== Metabolites detected in mouse BV2 microglial cells by negative-mode HILIC LC-MS ==

BV2 is an immortalized mouse microglial cell line used to model the brain's resident immune cells. The study asked how mitochondrial fusion and fission, and the resulting shift between glycolysis and fatty acid oxidation, relate to microglial polarization. Cells were left untreated or put in the study's M1 group, which the study describes both as treated with the small-molecule mitochondrial fusion promoter M1 and as M1 (pro-inflammatory) polarized. Polar and lipid metabolites were extracted in cold methanol/acetonitrile/water and identified by library matching; this list pools the names reported across both conditions.

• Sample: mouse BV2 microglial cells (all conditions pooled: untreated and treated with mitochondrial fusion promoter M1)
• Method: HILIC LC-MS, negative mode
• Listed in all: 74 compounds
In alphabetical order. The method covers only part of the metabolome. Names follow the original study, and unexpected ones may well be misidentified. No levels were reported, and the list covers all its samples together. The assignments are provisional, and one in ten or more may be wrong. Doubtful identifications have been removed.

• 2-Deoxyribose 5-phosphate
• 3-Methyl-2-oxobutanoic acid
• 3-Methyl-2-oxovaleric acid
• Adenine
• Ala-Gly
• Arachidonic acid
• Capric acid
• CDP-ethanolamine
• Cholesterol sulfate
• cis-Aconitic acid
• Creatine
• Deoxyinosine
• Dihomo-gamma-linolenic acid
• Dihydroxyacetone phosphate
• FA 20:1
• FA 20:2
• FA 22:4
• FA 24:1
• Fumaric acid
• Glycerol 3-phosphate
• Itaconic acid
• Lactic acid
• Lauric acid
• Leucine
• LPI 18:2
• Malic acid
• Methionine
• myo-Inositol
• Myristic acid
• N-Acetylalanine
• N-Acetylglucosamine
• N-Acetylneuraminic acid
• Nicotinic acid
• PA 18:0_18:2
• Palmitic acid
• Palmitoleic acid
• Pantothenic acid
• PC 16:0_18:2
• PE 16:0_20:4
• PE 18:0_18:1
• PE 18:0_20:3
• PE 18:0_20:4
• PE 18:0_22:5
• PE P-16:0/16:1
• PE P-16:0/20:4
• PE P-16:0/22:6
• PE P-18:0/20:3
• PE P-18:1/22:6
• PG 18:0_18:1
• PG 18:1_18:1
• Phenylalanine
• PI 16:0_18:1
• PI 16:0_20:3
• PI 18:0_22:4
• PI 18:0_22:6
• PI 18:1_18:1
• Proline
• PS 16:0_18:1
• PS 18:1_18:1
• Pseudouridine
• Pyridoxal
• Pyroglutamic acid
• Pyrophosphate
• Pyruvic acid
• Ribose
• Ribulose 5-phosphate
• Sedoheptulose 7-phosphate
• SM 32:1;O2
• Taurine
• UDP-N-acetylglucosamine
• Uracil
• Uridine
• Valine
• Xanthine

The names cover several core pathways: glycolysis and its branches (pyruvic acid, lactic acid, dihydroxyacetone phosphate, glycerol 3-phosphate), the pentose phosphate pathway (ribulose 5-phosphate, sedoheptulose 7-phosphate) and TCA-cycle acids (cis-aconitic, fumaric and malic acid). Membrane lipids also feature, including many diacyl and plasmalogen phosphatidylethanolamines, phosphatidylinositols and free fatty acids such as arachidonic acid. Itaconic acid is among the names; it is a metabolite associated with myeloid immune cells.